**Asn-Ile**

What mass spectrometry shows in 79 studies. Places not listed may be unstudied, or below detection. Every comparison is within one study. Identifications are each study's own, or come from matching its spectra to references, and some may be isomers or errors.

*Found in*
• feces (Mus musculus)	11 studies
• feces (Homo sapiens)	10 studies
• colon contents (Mus musculus)	5 studies
• feces (Rattus norvegicus)	3 studies
• cecal contents (Mus musculus)	2 studies
• intestinal contents (Acrossocheilus fasciatus)	1 study
• abdomen (Apis mellifera)	1 study
• polyp (Aurelia coerulea)	1 study
• polyp (Aurelia coerulea with Bacillus paramycoides)	1 study
• fruiting body (Auricularia heimuer)	1 study
• cultured cells (Bacillus siamensis)	1 study
• rumen fluid (Bos taurus)	1 study
• leaf (Bougainvillea spectabilis)	1 study
• inflorescence (Cannabis sativa)	1 study
• skeletal muscle (Capra hircus)	1 study
• seed (Chenopodium album)	1 study
• seed (Chenopodium formosanum)	1 study
• seed (Chenopodium quinoa)	1 study
• cultured cells (Chlorella sp.)	1 study
• cultured cells (Chromochloris zofingiensis)	1 study
• hindgut (Cyprinus carpio)	1 study
• hindgut (Cyprinus carpio with Aeromonas hydrophila)	1 study
• jejunal contents (Gallus gallus)	1 study
• leaf (Glycine max)	1 study
• root (Glycine max)	1 study
• seed (Glycine max)	1 study
• stem (Glycine max)	1 study
• cultured cells (Hannaella zeae)	1 study
• breast milk (Homo sapiens)	1 study
• saliva (Homo sapiens)	1 study
• anterior insular cortex (Macaca fascicularis)	1 study
• parietal cortex (Macaca fascicularis)	1 study
• primary visual cortex (Macaca fascicularis)	1 study
• cultured cells (Microcystis aeruginosa)	1 study
• cecal contents (Mus musculus with Clostridioides difficile)	1 study
• feces (Mus musculus with Romboutsia ilealis)	1 study
• heart left ventricle (Mus musculus)	1 study
• blood serum (Mus musculus)	1 study
• feces (Mus musculus with Limosilactobacillus fermentum)	1 study
• colon (Mus musculus)	1 study
• feces (Mus musculus with Saccharomyces boulardii)	1 study
• subcutaneous adipose tissue (Mus musculus)	1 study
• gut contents (Mus musculus)	1 study
• leaf (Nicotiana tabacum)	1 study
• cultured cells (Nostoc sp.)	1 study
• rhizome (Paris fargesii)	1 study
• rhizome (Paris forrestii)	1 study
• rhizome (Paris polyphylla var. yunnanensis)	1 study
• cecal contents (Rattus norvegicus)	1 study
• liver (Rattus norvegicus)	1 study
• esophagus (Rattus norvegicus)	1 study
• feces (Rhinolophus ferrumequinum)	1 study
• liver (Silurus meridionalis)	1 study
• intestinal contents (Siniperca chuatsi)	1 study
• leaf (Solanum tuberosum)	1 study
• leaf (Solanum tuberosum with Phytophthora infestans)	1 study
• cultured cells (Streptomyces virginiae)	1 study
• mycelium (Verticillium dahliae)	1 study
• cane (Vitis vinifera)	1 study

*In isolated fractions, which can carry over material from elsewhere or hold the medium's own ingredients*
• cultured cells, culture medium (Akkermansia muciniphila)	1 study
• cultured cells, culture medium (Bacillus sp. HC-1)	1 study
• flower, culture medium (Dendrobium officinale)	1 study
• leaf, nanovesicles (Eruca vesicaria subsp. sativa)	1 study
• cultured cells, culture medium (Gordonia sp. HAEJ-1)	1 study
• cultured cells, culture medium (Lacticaseibacillus rhamnosus)	1 study
• cultured cells, culture medium (Leucobacter sp. HA-1 with Gordonia sp. HAEJ-1)	1 study
• cultured cells, culture medium (Limosilactobacillus fermentum)	1 study
• cultured cells, culture medium (Pseudarthrobacter oxydans)	1 study
• cultured cells, culture medium (Saccharomyces cerevisiae)	1 study
• cultured cells, culture medium (Saccharomyces cerevisiae with Weissella confusa)	1 study
• cultured cells, culture medium (Streptomyces sp. HU2014)	1 study
• cultured cells, culture medium (Weissella confusa)	1 study

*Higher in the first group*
• royal jelly vs no supplement, both on ethanol diet — feces of male C57BL/6J mice — 2.1-fold (n=6)
• 10-HDA vs no supplement, both on ethanol diet — feces of male C57BL/6J mice — 2-fold (n=6)

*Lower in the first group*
• Leucobacter sp. HA-1 grown vs uninoculated, in medium with Bacillus sp. HC-1 lysate — culture supernatant of 1/10 LB medium supplemented with Bacillus sp. HC-1 cell-lysate supernatant — 3.8-fold (n=3)
• Leucobacter sp. HA-1 grown vs uninoculated, in medium with Gordonia sp. HAEJ-1 lysate — culture supernatant of 1/10 LB medium supplemented with Gordonia sp. HAEJ-1 cell-lysate supernatant — 8.5-fold (n=3)
• 15 ppt vs 1 ppt salinity, both with 100 µg/L norfloxacin — cells of the halotolerant microalga Chlorella sp. AMC-2 grown in synthetic aquaculture wastewater with 100 µg/L norfloxacin — 8.6-fold (n=3)
• confrontation culture with fungal pathogen vs KH13 grown alone — mycelium of Streptomyces strain KH13 (Streptomyces virginiae) scraped from CPDA plates — 5-fold (n=3)
• Weissella confusa-conditioned medium vs fresh YPDM — culture supernatant of Saccharomyces cerevisiae F23 — 1.9-fold (n=3)
• after vs before S. cerevisiae F23 cultivation in Weissella-conditioned medium — culture supernatant of Saccharomyces cerevisiae F23 vs culture supernatant of Weissella confusa AR1038 grown in YPDM, filter-sterilized — 4.5-fold (n=3)
• Sphingomonas paucimobilis-conditioned vs uninoculated LB medium — LB broth culture supernatant for Sphingomonas paucimobilis — 2.6-fold (n=3)
• post-cholecystectomy diarrhea vs healthy — human stool — 2.1-fold (n=17)
• P. infestans 96 hpi vs before inoculation, susceptible cultivar Favorita — leaves of potato (Solanum tuberosum) plantlets — 8.3-fold (n=6)
• P. infestans 96 hpi vs before inoculation, resistant cultivar Ziyun No.1 — leaves of potato (Solanum tuberosum) plantlets — 1.8-fold (n=6)